Metabolites in healthy cells of the marine diatom Coscinodiscus granii

Coscinodiscus granii is a large centric diatom that forms blooms in the North Sea. These cells were grown for five days in a two-chamber culture device whose compartments are separated by a membrane that passes dissolved compounds but not cells, with healthy cells in both compartments. Whole cells were collected on filters, extracted with methanol and analysed by reverse-phase liquid chromatography–mass spectrometry in positive ion mode. Intensities were normalized to cell counts.

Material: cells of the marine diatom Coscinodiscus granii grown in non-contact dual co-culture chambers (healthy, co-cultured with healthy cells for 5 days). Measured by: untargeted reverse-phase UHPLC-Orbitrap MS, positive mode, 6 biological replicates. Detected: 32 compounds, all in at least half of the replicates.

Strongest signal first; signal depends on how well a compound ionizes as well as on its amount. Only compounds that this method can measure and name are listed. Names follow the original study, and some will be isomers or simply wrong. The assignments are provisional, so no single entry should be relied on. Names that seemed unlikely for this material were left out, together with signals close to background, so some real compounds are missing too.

1. Leucine
2. Dimethylsulfoniopropionate
3. Valine
4. Methionine
5. Phenylalanine
6. Tyrosine
7. LPC 20:5
8. Glutamic acid
9. CAR 2:0
10. Carnitine
11. LPC 16:0
12. Glutamine
13. LPC 16:1
14. Proline
15. Asp-Leu
16. DG 14:0_18:4
17. LPC 22:6
18. LPC 18:1
19. Hypoxanthine
20. Guanine
21. FA 18:3
22. MG 14:0
23. Nicotinamide
24. Xanthine
25. LPC
26. Stearidonic acid
27. Adenine
28. Cytosine
29. Leu-Val
30. Leu-Leu
31. Arachidonic acid
32. Nicotinic acid

Free amino acids, led by leucine, and dimethylsulfoniopropionate, the sulfur osmolyte typical of marine algae, make up the top of the list. Lysophosphatidylcholines carrying a 20:5 chain, most likely eicosapentaenoic acid, which is characteristic of diatom membranes, are also prominent. Signal strength in positive-mode electrospray depends on how easily each compound ionizes, so the ranking is not a direct measure of amount.